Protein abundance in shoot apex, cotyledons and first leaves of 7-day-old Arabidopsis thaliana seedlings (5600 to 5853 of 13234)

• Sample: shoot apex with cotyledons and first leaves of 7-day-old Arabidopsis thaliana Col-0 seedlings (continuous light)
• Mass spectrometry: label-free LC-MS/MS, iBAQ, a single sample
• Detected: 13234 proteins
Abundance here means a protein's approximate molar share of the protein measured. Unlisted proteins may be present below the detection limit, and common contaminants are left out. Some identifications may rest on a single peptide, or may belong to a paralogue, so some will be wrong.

5600. TET8 (Tetraspanin-8) — 8.4 ppm
5601. PVA43 (Vesicle-associated protein 4-3) — 8.4 ppm
5602. ATG7 (Ubiquitin-like modifier-activating enzyme atg7) — 8.4 ppm
5603. At5g67220 (tRNA-dihydrouridine(16/17) synthase [NAD(P)(+)]) — 8.4 ppm
5604. NUP85 (Nuclear pore complex protein NUP85) — 8.4 ppm
5605. At1g03280 (TFIIE-alpha 1) — 8.3 ppm
5606. At5g18230 (Uncharacterized protein At5g18230) — 8.3 ppm
5607. UGT73B4 (UDP-glycosyltransferase 73B4) — 8.3 ppm
5608. CYCLASE2 (Cyclase-like protein 2) — 8.3 ppm
5609. CAX1 (Vacuolar cation/proton exchanger 1) — 8.3 ppm
5610. At5g18550 (Zinc finger CCCH domain-containing protein 58) — 8.3 ppm
5611. At5g05360 (At5g05360) — 8.3 ppm
5612. At5g22200 (Late embryogenesis abundant (LEA) hydroxyproline-rich glycoprotein family) — 8.3 ppm
5613. NOB1 (RNA-binding NOB1-like protein) — 8.3 ppm
5614. THA8 (Protein THYLAKOID ASSEMBLY 8, chloroplastic) — 8.3 ppm
5615. At1g25375 (Metallo-hydrolase/oxidoreductase superfamily protein) — 8.3 ppm
5616. UGT80B1 (Sterol 3-beta-glucosyltransferase UGT80B1) — 8.3 ppm
5617. THO2 (THO complex subunit 2) — 8.3 ppm
5618. FPGS3 (Folylpolyglutamate synthase) — 8.3 ppm
5619. VAMP724 (Vesicle-associated membrane protein 724) — 8.3 ppm
5620. PCMP-E38 (Pentatricopeptide repeat-containing protein At5g66500, mitochondrial) — 8.3 ppm
5621. EMB2759 — 8.3 ppm
5622. At5g22100 (Probable RNA 3'-terminal phosphate cyclase-like protein) — 8.3 ppm
5623. At1g48460 (Uncharacterized protein) — 8.3 ppm
5624. AHL11 (AT-hook motif nuclear-localized protein 11) — 8.3 ppm
5625. EIN2 (Ethylene-insensitive protein 2) — 8.2 ppm
5626. ACD11 (Accelerated cell death 11) — 8.2 ppm
5627. UBC16 (Probable ubiquitin-conjugating enzyme E2 16) — 8.2 ppm
5628. MRF2 (MA3 DOMAIN-CONTAINING TRANSLATION REGULATORY FACTOR 2) — 8.2 ppm
5629. At1g75170 (Sec14p-like phosphatidylinositol transfer family protein) — 8.2 ppm
5630. At3g13940 (DNA binding / DNA-directed RNA polymerase) — 8.2 ppm
5631. RFC1 (Replication factor C subunit 1) — 8.2 ppm
5632. URT1 (UTP:RNA uridylyltransferase 1) — 8.2 ppm
5633. SUVH9 (Histone-lysine N-methyltransferase family member SUVH9) — 8.2 ppm
5634. QSOX2 (Sulfhydryl oxidase 2) — 8.2 ppm
5635. TPS9 (Probable alpha,alpha-trehalose-phosphate synthase [UDP-forming] 9) — 8.2 ppm
5636. PME64 (Probable pectinesterase/pectinesterase inhibitor 64) — 8.2 ppm
5637. TOM1 (Tobamovirus multiplication protein 1) — 8.2 ppm
5638. NAR1 (Protein NAR1) — 8.2 ppm
5639. TON2 (Probable serine/threonine-protein phosphatase 2A regulatory subunit B'' subunit TON2) — 8.2 ppm
5640. At5g15780 (Proline-rich protein) — 8.2 ppm
5641. At2g30320 (Putative tRNA pseudouridine synthase) — 8.2 ppm
5642. RPS26A (Small ribosomal subunit protein eS26y) — 8.2 ppm
5643. PCMP-H33 (Pentatricopeptide repeat-containing protein At2g29760, chloroplastic) — 8.2 ppm
5644. AT5G47420 — 8.2 ppm
5645. FHA2 (FHA domain-containing protein FHA2) — 8.2 ppm
5646. ZOP1 (Zinc finger protein ZOP1) — 8.2 ppm
5647. CID12 (Polyadenylate-binding protein-interacting protein 12) — 8.2 ppm
5648. TRM11 — 8.1 ppm
5649. IP5P3 (Type IV inositol polyphosphate 5-phosphatase 3) — 8.1 ppm
5650. AERO2 (Endoplasmic reticulum oxidoreductin-2) — 8.1 ppm
5651. AT5G54940 — 8.1 ppm
5652. At5g16060 (COX assembly mitochondrial protein) — 8.1 ppm
5653. At4g14600 (Bet1-like protein At4g14600) — 8.1 ppm
5654. GPA1 (Guanine nucleotide-binding protein alpha-1 subunit) — 8.1 ppm
5655. SULTR3;3 (Probable sulfate transporter 3.3) — 8.1 ppm
5656. At1g50020 (F2J10.10 protein) — 8.1 ppm
5657. At3g44190 (FAD/NAD(P)-binding oxidoreductase family protein) — 8.1 ppm
5658. NPQ6 — 8.1 ppm
5659. BZIP30 (bZIP transcription factor 30) — 8.1 ppm
5660. TCP10 (Transcription factor TCP10) — 8.1 ppm
5661. TCP21 (Transcription factor TCP21) — 8.1 ppm
5662. At5g18500 (Probable receptor-like protein kinase At5g18500) — 8.1 ppm
5663. DSPTP1B (Dual specificity protein phosphatase 1B) — 8.1 ppm
5664. ACBP1 (Acyl-CoA-binding domain-containing protein 1) — 8.1 ppm
5665. GHR1 (LRR receptor-like serine/threonine-protein kinase GHR1) — 8.1 ppm
5666. At1g19430 (Probable methyltransferase PMT28) — 8.1 ppm
5667. LTPG14 (Non-specific lipid transfer protein GPI-anchored 14) — 8.1 ppm
5668. At1g03760 (Prefoldin chaperone subunit family protein) — 8.1 ppm
5669. DXO1 (NAD-capped RNA hydrolase DXO1) — 8.1 ppm
5670. OSB2 (Protein OSB2, chloroplastic) — 8.1 ppm
5671. AT5G39600 — 8 ppm
5672. At1g69523 (At1g69520/F10D13_17) — 8 ppm
5673. AT3G12915 — 8 ppm
5674. At1g16210 (Coiled-coil domain-containing protein) — 8 ppm
5675. MOS4 (Pre-mRNA-splicing factor SPF27 homolog) — 8 ppm
5676. At1g03400 (1-aminocyclopropane-1-carboxylate oxidase homolog 4) — 8 ppm
5677. RPN3B (26S proteasome non-ATPase regulatory subunit 3 homolog B) — 8 ppm
5678. At4g11860 (Uncharacterized protein AT4g11860) — 8 ppm
5679. At1g73350 (Ankyrin repeat protein) — 8 ppm
5680. B3GALT14 (Probable beta-1,3-galactosyltransferase 14) — 8 ppm
5681. PEX1 (Peroxisomal ATPase PEX1) — 8 ppm
5682. At5g59480 (Putative ripening-related protein-like) — 8 ppm
5683. At4g37020 (Uncharacterized protein) — 8 ppm
5684. At2g32450 (Uncharacterized TPR repeat-containing protein At2g32450) — 8 ppm
5685. SCL33 (Serine/arginine-rich SC35-like splicing factor SCL33) — 8 ppm
5686. MCTP9 (Multiple C2 domain and transmembrane region protein 9) — 8 ppm
5687. At5g27330 ((thale cress) hypothetical protein) — 8 ppm
5688. At2g29370 (Tropinone reductase homolog At2g29370) — 8 ppm
5689. At5g50110 ((thale cress) hypothetical protein) — 8 ppm
5690. AT5G38720 — 8 ppm
5691. AT5G42150 — 8 ppm
5692. VPS36 (Vacuolar protein sorting-associated protein 36) — 8 ppm
5693. CDC48E (Cell division control protein 48 homolog E) — 8 ppm
5694. ACL5 (Thermospermine synthase ACAULIS5) — 8 ppm
5695. At3g08680 (Probable inactive receptor kinase At3g08680) — 8 ppm
5696. CUTA (Protein CutA, chloroplastic) — 8 ppm
5697. CYCT1-5 (Cyclin-T1-5) — 8 ppm
5698. CBSDUFCH1 (Putative DUF21 domain-containing protein At3g13070, chloroplastic) — 8 ppm
5699. AT5G16550 — 8 ppm
5700. PER17 (Peroxidase 17) — 8 ppm
5701. ERD6 (Sugar transporter ERD6) — 8 ppm
5702. EML3 (Protein EMSY-LIKE 3) — 8 ppm
5703. At2g26210 (Uncharacterized protein At2g26210) — 8 ppm
5704. ABCI21 (ABC transporter I family member 21) — 7.9 ppm
5705. BAG1 (BAG family molecular chaperone regulator 8, chloroplastic) — 7.9 ppm
5706. NF-YB11 (DNA polymerase II subunit B4) — 7.9 ppm
5707. SBT5.6 (Subtilisin-like protease SBT5.6) — 7.9 ppm
5708. DPB2 (DNA polymerase epsilon subunit B) — 7.9 ppm
5709. At2g04940 (Phospholipid scramblase) — 7.9 ppm
5710. SBT4.14 (Subtilisin-like protease SBT4.14) — 7.9 ppm
5711. At1g56145 (non-specific serine/threonine protein kinase) — 7.9 ppm
5712. At1g30240 (Uncharacterized protein At1g30240) — 7.9 ppm
5713. FLA10 (Fasciclin-like arabinogalactan protein 10) — 7.9 ppm
5714. CPK12 (Calcium-dependent protein kinase 12) — 7.9 ppm
5715. HUA1 (Zinc finger CCCH domain-containing protein 37) — 7.9 ppm
5716. MVD2 (Diphosphomevalonate decarboxylase MVD2, peroxisomal) — 7.9 ppm
5717. CAR10 (Protein C2-DOMAIN ABA-RELATED 10) — 7.9 ppm
5718. FAO3 (Long-chain-alcohol oxidase FAO3) — 7.9 ppm
5719. HMG1 (3-hydroxy-3-methylglutaryl-coenzyme A reductase 1) — 7.9 ppm
5720. At3g28220 (AT3g28220/T19D11_3) — 7.9 ppm
5721. GATA25 (GATA transcription factor 25) — 7.9 ppm
5722. SR30 (Serine/arginine-rich splicing factor SR30) — 7.9 ppm
5723. MNS2 (Mannosyl-oligosaccharide 1,2-alpha-mannosidase MNS2) — 7.9 ppm
5724. GH3.6 (Indole-3-acetic acid-amido synthetase GH3.6) — 7.9 ppm
5725. NDF5 (Protein NDH-DEPENDENT CYCLIC ELECTRON FLOW 5) — 7.9 ppm
5726. CPK24 (Calcium-dependent protein kinase 24) — 7.9 ppm
5727. At5g50380 (Exocyst subunit Exo70 family protein) — 7.9 ppm
5728. At1g49975 (AT1G49975 protein) — 7.9 ppm
5729. JAC1 (J domain-containing protein required for chloroplast accumulation response 1) — 7.8 ppm
5730. At5g05210 (AT5g05210/K2A11_8) — 7.8 ppm
5731. At5g11280 ((thale cress) hypothetical protein) — 7.8 ppm
5732. RH29 (Putative DEAD-box ATP-dependent RNA helicase 29) — 7.8 ppm
5733. NPF6.4 (Protein NRT1/ PTR FAMILY 6.4) — 7.8 ppm
5734. UBC35 (Ubiquitin-conjugating enzyme E2 35) — 7.8 ppm
5735. NEDD1 (Protein NEDD1) — 7.8 ppm
5736. At5g23390 (AT5g23390/T32G24_2) — 7.8 ppm
5737. At5g59140 (Elongin-C) — 7.8 ppm
5738. At3g25470 (RNA-binding S4 domain-containing protein) — 7.8 ppm
5739. At1g67540 (Transmembrane protein) — 7.8 ppm
5740. At1g49140 (NADH dehydrogenase [ubiquinone] 1 beta subcomplex subunit 10-A) — 7.8 ppm
5741. PA200 (Proteasome activator subunit 4) — 7.8 ppm
5742. ICDH (Peroxisomal isocitrate dehydrogenase [NADP]) — 7.8 ppm
5743. VIP5 (Protein RTF1 homolog) — 7.8 ppm
5744. KINUA (Kinesin-like protein KIN-UA) — 7.8 ppm
5745. At1g47640 (BOS complex subunit TMEM147) — 7.8 ppm
5746. At4g13220 (AT4G13220 protein) — 7.8 ppm
5747. At3g21290 ((thale cress) hypothetical protein) — 7.8 ppm
5748. SWAP1 (SUPPRESSOR-OF-WHITE-APRICOT/SURP RNA-binding domain containing protein 1) — 7.8 ppm
5749. UGT72E1 (UDP-glycosyltransferase 72E1) — 7.7 ppm
5750. At1g53345 (DHHA1 domain protein) — 7.7 ppm
5751. At5g57370 (U4/U6.U5 small nuclear ribonucleoprotein 27kDa protein domain-containing protein) — 7.7 ppm
5752. MFDX1 (Adrenodoxin-like protein 1, mitochondrial) — 7.7 ppm
5753. At3g45740 (Hydrolase family protein / HAD-superfamily protein) — 7.7 ppm
5754. BIP3 (Heat shock 70 kDa protein BIP3) — 7.7 ppm
5755. UPM1 (S-adenosyl-L-methionine-dependent uroporphyrinogen III methyltransferase, chloroplastic) — 7.7 ppm
5756. At1g67325 (RanBP2-type zinc finger protein At1g67325) — 7.7 ppm
5757. AIG2A (Protein AIG2 A) — 7.7 ppm
5758. POLD2 (DNA polymerase delta small subunit) — 7.7 ppm
5759. HCS1 (Biotin--protein ligase 1, chloroplastic) — 7.7 ppm
5760. GMT1 (Glycosylinositol phosphorylceramide mannosyl transferase 1) — 7.7 ppm
5761. ABCG22 (ABC transporter G family member 22) — 7.7 ppm
5762. EHD2 (EH domain-containing protein 2) — 7.7 ppm
5763. MUB3 (Membrane-anchored ubiquitin-fold protein 3) — 7.7 ppm
5764. At3g58600 (Adaptin ear-binding coat-associated protein 1 NECAP-1) — 7.7 ppm
5765. KIN7K (Kinesin-like protein KIN-7K, chloroplastic) — 7.7 ppm
5766. At5g45020 (AT5g45020/K21C13_21) — 7.7 ppm
5767. CBSCBSPB1 (CBS domain-containing protein CBSCBSPB1) — 7.7 ppm
5768. At5g15750 (U3 small nucleolar ribonucleoprotein protein IMP3) — 7.7 ppm
5769. RNE (Ribonuclease E/G-like protein, chloroplastic) — 7.7 ppm
5770. At3g47120 (Zinc finger CCCH domain-containing protein 42) — 7.7 ppm
5771. D6PKL1 (Serine/threonine-protein kinase D6PKL1) — 7.7 ppm
5772. PDP3 (PWWP domain-containing protein 3) — 7.7 ppm
5773. At4g30490 (AFG1-like ATPase family protein) — 7.7 ppm
5774. At1g72690 (At1g72690) — 7.7 ppm
5775. At3g08910 (J domain-containing protein) — 7.7 ppm
5776. NUP43 (Nuclear pore complex protein NUP43) — 7.6 ppm
5777. At1g67750 (Probable pectate lyase 5) — 7.6 ppm
5778. AT1G19740 — 7.6 ppm
5779. REP (Rab escort protein 1) — 7.6 ppm
5780. PME31 (Pectinesterase 31) — 7.6 ppm
5781. KELP (RNA polymerase II transcriptional coactivator KELP) — 7.6 ppm
5782. GLCNAC1PUT2 (UDP-N-acetylglucosamine diphosphorylase 2) — 7.6 ppm
5783. ELP2 (Elongator complex protein 2) — 7.6 ppm
5784. At2g37460 (WAT1-related protein At2g37460) — 7.6 ppm
5785. COX19-2 — 7.6 ppm
5786. NAT3 (Nucleobase-ascorbate transporter 3) — 7.6 ppm
5787. CRK10 (Cysteine-rich receptor-like protein kinase 10) — 7.6 ppm
5788. At2g25270 (Uncharacterized protein At2g25270) — 7.6 ppm
5789. AHL3 (AT-hook motif nuclear-localized protein 3) — 7.6 ppm
5790. LECRK41 (L-type lectin-domain containing receptor kinase IV.1) — 7.6 ppm
5791. At4g36180 (Probable LRR receptor-like serine/threonine-protein kinase At4g36180) — 7.6 ppm
5792. NAGLU (Alpha-N-acetylglucosaminidase) — 7.6 ppm
5793. At4g34480 (Glucan endo-1,3-beta-glucosidase 7) — 7.6 ppm
5794. MTN2 (5'-methylthioadenosine/S-adenosylhomocysteine nucleosidase) — 7.6 ppm
5795. At5g58410 (E3 ubiquitin-protein ligase listerin) — 7.6 ppm
5796. At2g21480 (Probable receptor-like protein kinase At2g21480) — 7.6 ppm
5797. NHX1 (Sodium/hydrogen exchanger 1) — 7.6 ppm
5798. At4g01410 (At4g01410) — 7.6 ppm
5799. At1g27430 (GYF domain-containing protein) — 7.6 ppm
5800. SNX2B (Sorting nexin 2B) — 7.6 ppm
5801. GCP2 (Gamma-tubulin complex component 2) — 7.6 ppm
5802. AT3G58110 — 7.5 ppm
5803. RPL12A (Large ribosomal subunit protein uL11z) — 7.5 ppm
5804. AT5G38600 — 7.5 ppm
5805. EML1 (Protein EMSY-LIKE 1) — 7.5 ppm
5806. ARP (DNA-(apurinic or apyrimidinic site) endonuclease, chloroplastic) — 7.5 ppm
5807. ANTR1 (Sodium-dependent phosphate transport protein 1, chloroplastic) — 7.5 ppm
5808. At2g16460 (Uncharacterized protein) — 7.5 ppm
5809. At1g22800 (Putative methyltransferase At1g22800, mitochondrial) — 7.5 ppm
5810. At3g18270 (Dipeptide epimerase) — 7.5 ppm
5811. At3g04890 (AT3G04890 protein) — 7.5 ppm
5812. FDM1 (Factor of DNA methylation 1) — 7.5 ppm
5813. DRT111 (DNA-damage-repair/toleration protein 111) — 7.5 ppm
5814. FLA12 (Fasciclin-like arabinogalactan protein 12) — 7.5 ppm
5815. OSB3 (Protein OSB3, chloroplastic/mitochondrial) — 7.5 ppm
5816. CKL12 (Casein kinase 1-like protein 12) — 7.5 ppm
5817. At1g79080 (Pentatricopeptide repeat-containing protein At1g79080, chloroplastic) — 7.5 ppm
5818. At4g27740 (Protein yippee-like At4g27740) — 7.5 ppm
5819. MAG5 (Protein transport protein SEC16A homolog) — 7.5 ppm
5820. At4g15790 (Uncharacterized protein) — 7.5 ppm
5821. At4g27980 (Trichohyalin-like protein (DUF3444)) — 7.5 ppm
5822. VPS35C (Vacuolar protein sorting-associated protein 35C) — 7.5 ppm
5823. TPK5 (Two-pore potassium channel 5) — 7.5 ppm
5824. AP3BA (AP3-complex subunit beta-A) — 7.5 ppm
5825. At5g10020 (Probable inactive receptor kinase At5g10020) — 7.5 ppm
5826. ARR1 (Two-component response regulator ARR1) — 7.5 ppm
5827. At2g42230 (TBCC domain-containing protein 1) — 7.5 ppm
5828. At2g27260 ((thale cress) hypothetical protein) — 7.5 ppm
5829. UBP10 (Ubiquitin carboxyl-terminal hydrolase 10) — 7.4 ppm
5830. NPF6.3 (Protein NRT1/ PTR FAMILY 6.3) — 7.4 ppm
5831. ML1 (Protein MEI2-like 1) — 7.4 ppm
5832. At4g08940 (At4g08940) — 7.4 ppm
5833. At2g18910 (Hydroxyproline-rich glycoprotein family protein) — 7.4 ppm
5834. CP2 (2-oxoglutarate and iron-dependent oxygenase domain-containing protein CP2) — 7.4 ppm
5835. ARC5 (Dynamin-like protein ARC5) — 7.4 ppm
5836. At4g07390 (Mannose-P-dolichol utilization defect 1 protein homolog 2) — 7.4 ppm
5837. B''DELTA (Probable serine/threonine protein phosphatase 2A regulatory subunit B''delta) — 7.4 ppm
5838. CHER1 (Choline transporter protein 1) — 7.4 ppm
5839. At1g12570 (At1g12570) — 7.4 ppm
5840. CYP63 (Peptidyl-prolyl cis-trans isomerase CYP63) — 7.4 ppm
5841. COG2 (Conserved oligomeric Golgi complex subunit 2) — 7.4 ppm
5842. NTL9 (Protein NTM1-like 9) — 7.4 ppm
5843. SRM1 (Transcription factor SRM1) — 7.4 ppm
5844. RRP45B (Exosome complex component RRP45B) — 7.4 ppm
5845. TRN2 (Protein TORNADO 2) — 7.4 ppm
5846. At3g21950 (S-adenosyl-L-methionine-dependent methyltransferases superfamily protein) — 7.4 ppm
5847. CBP60B (Calmodulin-binding protein 60 B) — 7.4 ppm
5848. EEN (Protein EIN6 ENHANCER) — 7.4 ppm
5849. At3g26580 ((thale cress) hypothetical protein) — 7.4 ppm
5850. PIR (Protein PIR) — 7.4 ppm
5851. PUX3 (Plant UBX domain-containing protein 3) — 7.4 ppm
5852. At1g30440 (BTB/POZ domain-containing protein At1g30440) — 7.4 ppm
5853. AT3G59820 — 7.4 ppm